**3alpha,7alpha-Dihydroxycoprostanic acid**

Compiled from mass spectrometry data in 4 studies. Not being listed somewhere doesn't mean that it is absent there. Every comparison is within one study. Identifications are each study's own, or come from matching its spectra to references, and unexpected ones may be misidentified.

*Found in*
blood plasma (Homo sapiens); 2 studies
blood serum (Homo sapiens); 1 study
colon (Macaca fascicularis); 1 study